**Metabolites identified in human serum from patients with liver cirrhosis or hepatocellular carcinoma**

Serum was collected from adult patients in Egypt with either liver cirrhosis or hepatocellular carcinoma (HCC), the liver cancer that most often arises in cirrhotic livers. Small molecules were extracted with acetonitrile and profiled by reversed-phase liquid chromatography coupled to time-of-flight mass spectrometry. The goal was to find metabolites that distinguish HCC from cirrhosis, and this page lists the names reported across all samples together.

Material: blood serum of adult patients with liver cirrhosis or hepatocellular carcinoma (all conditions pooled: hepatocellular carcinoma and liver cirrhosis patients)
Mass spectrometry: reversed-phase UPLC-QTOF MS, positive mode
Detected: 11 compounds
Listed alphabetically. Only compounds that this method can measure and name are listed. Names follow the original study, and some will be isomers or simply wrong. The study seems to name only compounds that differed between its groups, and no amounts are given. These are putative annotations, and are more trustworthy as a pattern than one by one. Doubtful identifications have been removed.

Bilirubin
CAR 10:0
CAR 16:0
CAR 18:1
CAR 18:2
CAR 8:0
Glycochenodeoxycholic acid
Glycocholic acid
Glycodeoxycholic acid
LPC 20:1
LPC O-16:0

The identified compounds fall into a few groups: glycine-conjugated bile acids (glycocholic, glycodeoxycholic and glycochenodeoxycholic acid), acylcarnitines with medium and long chains, lysophosphatidylcholines, and the heme breakdown product bilirubin. Bile acids and bilirubin are handled by the liver, which is why they are of interest in liver disease. Both patient groups have chronic liver disease, so this list does not describe healthy serum.